## Fecal metabolites of healthy C57BL/6J mice

Feces were collected from untreated C57BL/6J mice that served as controls in a dextran sulfate sodium (DSS) colitis study. The extracts were profiled by untargeted reverse-phase liquid chromatography–mass spectrometry. Fecal metabolites come from the diet, the host and the gut microbiota.

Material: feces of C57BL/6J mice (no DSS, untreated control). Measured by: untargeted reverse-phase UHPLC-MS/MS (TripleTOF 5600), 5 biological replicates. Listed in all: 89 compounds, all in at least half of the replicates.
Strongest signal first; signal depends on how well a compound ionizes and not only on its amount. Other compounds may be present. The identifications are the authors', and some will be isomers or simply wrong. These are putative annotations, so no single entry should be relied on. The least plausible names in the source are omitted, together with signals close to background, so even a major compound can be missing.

Xanthine; Deoxycholic acid; Hypoxanthine; Glutamic acid; Inosine; Xanthosine; Uridine; LPE 16:0.
Malic acid; 7-Ketodeoxycholic acid; Aspartic acid; Citrulline; Guanosine; Succinic acid; Enterolactone; Deoxyinosine.
3-Hydroxybutyric acid; gamma-Glu-Val; Galacturonic acid; Val-Ile; LPE 18:0; LPE 18:1; Azelaic acid; Methylmalonic acid.
gamma-Glu-Leu; Tyrosine; Taurine; Gluconic acid; Thr-Ile; N-Acetylaspartic acid; gamma-Glu-Phe; 12,13-DiHOME.
Thr-Leu; Deoxyguanosine; 3-Hydroxy-3-methylglutaric acid; LPE 16:1; Glutamine; Ser-Ile; Gly-Phe; Leu-Ala.
Val-Thr; Phe-Pro; LPC 16:0; Val-Val; Glyceric acid; Tryptophan; N-Acetylalanine; N-Acetylgalactosamine.
Riboflavin; Glutaric acid; 13-HODE; Phenyllactic acid; N2-Acetylornithine; LPE 18:2; Methionine sulfoxide; Enterodiol.
5-Aminopentanoic acid; Orotic acid; Leu-Phe; Gly-Tyr; CMP; Val-Pro; Adipic acid; Thr-Phe.
13-OxoODE; Arginine; N6-Acetyllysine; Carbamoylaspartic acid; LPC 16:1; Citric acid; Dihydrogenistein; Ser-Val.
Hydroxyphenyllactic acid; Ala-Phe; Ser-Phe; Galactitol; Val-Phe; LPC 18:2; Dihydroferulic acid; Ser-Thr.
Gly-Pro; Val-Lys; N-Glycolylneuraminic acid; Imidazolepropionic acid; Dihydroorotic acid; Lys-Val; Indolelactic acid; Ala-Pro.
Equol sulfate.

Purine breakdown products (xanthine, hypoxanthine, inosine, xanthosine) and the secondary bile acid deoxycholic acid lead the list. Deoxycholic acid is made by gut bacteria from host bile acids. Microbial products of plant lignans and soy isoflavones, such as enterolactone, enterodiol and equol sulfate, reflect the plant material in the chow.